## Negative-ion lipid changes in a patA deletion mutant of M. smegmatis mc2 155

PatA is a membrane acyltransferase that acylates phosphatidylinositol mannosides (PIMs) in mycobacteria. According to the study, deleting it reduces biofilm formation but raises resistance to isoniazid. A patA deletion mutant and wild-type M. smegmatis mc2 155 were grown to mid-log phase in 7H9 medium with kanamycin. Their lipid extracts were compared by C30 reverse-phase LC-MS/MS in negative ion mode.

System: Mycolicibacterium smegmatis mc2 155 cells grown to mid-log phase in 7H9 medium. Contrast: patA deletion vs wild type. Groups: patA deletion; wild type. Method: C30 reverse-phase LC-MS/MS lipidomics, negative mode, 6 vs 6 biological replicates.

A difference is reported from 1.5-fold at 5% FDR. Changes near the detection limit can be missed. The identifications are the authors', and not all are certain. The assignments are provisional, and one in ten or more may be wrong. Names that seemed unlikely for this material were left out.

Of 59 compounds compared, 6 were higher and 9 lower in “patA deletion” than in “wild type”.

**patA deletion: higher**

| Compound | Fold change | Consistent replicates |
| --- | --- | --- |
| LPE 18:1 | 2.4× | 6/6 |
| CL 66:4 | 2× | 6/6 |
| CL 64:4 | 1.9× | 6/6 |
| CL 16:1_16:1_16:2_18:1 | 1.9× | 6/6 |
| PE 34:1 | 1.7× | 6/6 |
| Ac1PIM2 47:1 | 1.6× | 6/6 |

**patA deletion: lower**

| Molecule | Fold change | Consistent replicates |
| --- | --- | --- |
| LPE 19:0 | 3.5× | 6/6 |
| PG 35:0 | 3.4× | 6/6 |
| LPG 16:0 | 3× | 6/6 |
| PG 35:1 | 2.4× | 6/6 |
| CL 70:2 | 2.2× | 6/6 |
| LPE 16:0 | 1.8× | 6/6 |
| LPG 16:1 | 1.5× | 6/6 |
| CL 66:1 | 1.5× | 5/6 |
| Phenylalanine | 1.5× | 6/6 |

In the mutant, several phosphatidylglycerol and lysophospholipid species are lower, including LPE 19:0, PG 35:0 and LPG 16:0, along with the long cardiolipin CL 70:2. Shorter, more unsaturated cardiolipins such as CL 66:4 and CL 64:4 and the lysolipid LPE 18:1 are higher. This points to a shift in membrane phospholipid acyl composition. The comparison rests on a single deletion strain.